== Lipid species detected in medium conditioned by mouse BV-2 microglial cells ==

Mouse BV-2 microglial cells were treated with vehicle (DMSO) or salubrinal, which blocks dephosphorylation of eIF2α and so keeps the integrated stress response switched on. Some cells were first given C75, a fatty acid synthase inhibitor, or ISRIB, which counteracts the integrated stress response. The cells were then washed and given fresh medium, which was collected six hours later, and its lipids were extracted and analysed by direct-infusion shotgun mass spectrometry in positive ion mode. The list combines all treatment conditions.

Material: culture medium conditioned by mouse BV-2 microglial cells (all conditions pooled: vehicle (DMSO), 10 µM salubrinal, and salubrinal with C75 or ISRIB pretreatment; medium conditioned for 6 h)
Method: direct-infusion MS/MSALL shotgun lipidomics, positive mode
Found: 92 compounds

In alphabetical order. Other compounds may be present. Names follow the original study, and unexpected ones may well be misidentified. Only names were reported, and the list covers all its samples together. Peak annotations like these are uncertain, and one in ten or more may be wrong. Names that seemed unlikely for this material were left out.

CE 16:0
CE 18:0
CE 18:1
Cer 18:1;O2/16:0
Cer 18:1;O2/18:0
Cer 18:1;O2/22:0
Cer 18:1;O2/24:0
DG 18:0_20:4
DG 32:1
DG 34:1
DG 34:2
DG 36:1
DG 36:2
DG 36:4
HexCer 18:1;O2/16:0
HexCer 18:1;O2/18:0
HexCer 18:1;O2/24:0
HexCer 18:1;O2/24:1
LPC 16:0
LPC 18:0
LPC 18:1
LPC 20:4
LPE 18:0
PC 30:0
PC 32:0
PC 32:1
PC 34:1
PC 34:2
PC 36:1
PC 36:2
PC 36:4
PC 38:3
PC 38:4
PC 38:5
PC 40:5
PC O-32:0
PC O-32:1
PC O-34:1
PC O-34:2
PC O-36:4
PC O-36:5
PC O-38:4
PC O-38:5
PE 34:2
PE 36:1
PE 36:2
PE 36:4
PE 38:3
PE 38:4
PE 38:6
PE 40:4
PE 40:5
PE 40:6
PE O-34:1
PE O-34:2
PE O-36:2
PE O-36:5
PE O-38:2
PE O-38:3
PE O-38:4
PS 36:1
PS 36:2
PS 38:4
PS 38:6
SM 32:1;O2
SM 34:1;O2
SM 34:2;O2
SM 36:1;O2
SM 38:1;O2
SM 40:1;O2
SM 40:2;O2
SM 42:1;O2
SM 42:2;O2
TG 16:0_32:1
TG 16:0_32:2
TG 16:0_34:1
TG 16:0_34:2
TG 16:0_36:0
TG 16:0_36:2
TG 16:0_36:3
TG 16:0_36:4
TG 16:1_36:2
TG 18:0_32:1
TG 18:0_32:2
TG 18:0_34:1
TG 18:0_34:2
TG 18:0_36:3
TG 18:0_36:4
TG 18:1_32:1
TG 18:1_36:4
TG 18:2_34:2
TG 18:2_36:2

The species cover neutral lipids (cholesteryl esters, diacylglycerols and triacylglycerols), sphingolipids (ceramides, hexosylceramides and sphingomyelins) and glycerophospholipids, including lysophosphatidylcholines and many ether-linked PC and PE species. Fresh medium can itself carry lipids, for example from any serum it contains, so not every species listed need have come from the cells.